# Metabolites detected by GC-MS in serum from men with and without COVID-19

Fasting serum was collected from men under 50 without major chronic illness, comprising healthy volunteers and patients with mild/moderate or severe COVID-19. The metabolites were extracted, chemically derivatized (methoximation and silylation) and analysed by gas chromatography-mass spectrometry. Compounds were named by matching their spectra against a reference library. This approach detects mainly small polar metabolites such as amino acids, organic acids, sugars and sugar alcohols, plus some sterols and fatty acids.

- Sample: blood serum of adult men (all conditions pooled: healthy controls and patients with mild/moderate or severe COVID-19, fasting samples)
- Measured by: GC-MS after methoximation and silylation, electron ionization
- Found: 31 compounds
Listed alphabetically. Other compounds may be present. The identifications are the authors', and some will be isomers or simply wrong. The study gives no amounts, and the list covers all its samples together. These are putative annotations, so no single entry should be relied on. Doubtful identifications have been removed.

- 1,5-Anhydroglucitol
- 2-Hydroxy-3-methylbutyric acid
- 2-Hydroxybutyric acid
- 3-Hydroxybutyric acid
- 4-Hydroxyproline
- Aminobutyric acid
- Cholesterol
- Citric acid
- Cystine
- Glutamic acid
- Glutamine
- Glyceric acid
- Glycerol
- Glycerophosphoric acid
- Isoleucine
- Leucine
- Linoleic acid
- Lysine
- Methionine
- myo-Inositol
- N-Acetyllysine
- Ornithine
- Phenylalanine
- Proline
- Pyroglutamic acid
- Serine
- Threonic acid
- Threonine
- Tyrosine
- Uric acid
- Valine

Most of the names are amino acids and their derivatives, including glutamine, glutamic acid and its cyclized form pyroglutamic acid, and cystine, the oxidized disulfide form of cysteine. The list also contains the ketone body 3-hydroxybutyric acid, citric acid from the Krebs cycle, and threonic acid, which is a breakdown product of ascorbic acid. The 1,5-anhydroglucitol detected is a dietary polyol whose serum level reflects recent blood glucose control.